## Serum metabolites across control, lung cancer model, gefitinib and probiotic groups in mice, positive-ion LC-MS

Mice carrying a model of non-small cell lung cancer were left untreated or given Lactobacillus rhamnosus GG, gefitinib, or both, alongside control mice, and serum was profiled by untargeted positive-ion LC-MS. Gefitinib inhibits the EGFR tyrosine kinase; Lactobacillus rhamnosus GG is a widely studied probiotic strain.

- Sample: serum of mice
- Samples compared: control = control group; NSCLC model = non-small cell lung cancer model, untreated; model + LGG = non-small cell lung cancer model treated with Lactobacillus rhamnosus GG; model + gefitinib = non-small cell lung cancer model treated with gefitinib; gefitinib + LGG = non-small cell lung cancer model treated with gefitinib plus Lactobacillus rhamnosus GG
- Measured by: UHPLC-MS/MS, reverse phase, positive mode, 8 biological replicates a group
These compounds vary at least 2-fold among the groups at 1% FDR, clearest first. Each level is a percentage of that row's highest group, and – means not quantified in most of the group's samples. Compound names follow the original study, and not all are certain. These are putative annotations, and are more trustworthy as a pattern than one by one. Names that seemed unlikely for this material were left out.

Cytidine: control = 71, NSCLC model = 5, model + LGG = 6, model + gefitinib = 77, gefitinib + LGG = 100; Taurodeoxycholic acid: control = 19, NSCLC model = 14, model + LGG = 14, model + gefitinib = 100, gefitinib + LGG = 24; Ornithine: control = 46, NSCLC model = 31, model + LGG = 36, model + gefitinib = 100, gefitinib + LGG = 41; Arginine: control = 68, NSCLC model = 95, model + LGG = 100, model + gefitinib = 30, gefitinib + LGG = 90; Cysteine-glutathione disulfide: control = 29, NSCLC model = 100, model + LGG = 82, model + gefitinib = 82, gefitinib + LGG = 33; Glu-Gln: control = 100, NSCLC model = 65, model + LGG = 33, model + gefitinib = 78, gefitinib + LGG = 64; Cholic acid: control = 63, NSCLC model = 47, model + LGG = 39, model + gefitinib = 100, gefitinib + LGG = 65; Aspartic acid: control = 53, NSCLC model = 75, model + LGG = 100, model + gefitinib = 49, gefitinib + LGG = 72; Palmitoylethanolamide: control = 69, NSCLC model = 41, model + LGG = 51, model + gefitinib = 100, gefitinib + LGG = 63.

Cytidine is far lower in untreated and probiotic-only tumour-model mice than in control mice or either gefitinib group. With gefitinib alone, taurodeoxycholic acid, cholic acid and ornithine peak while arginine is at its lowest.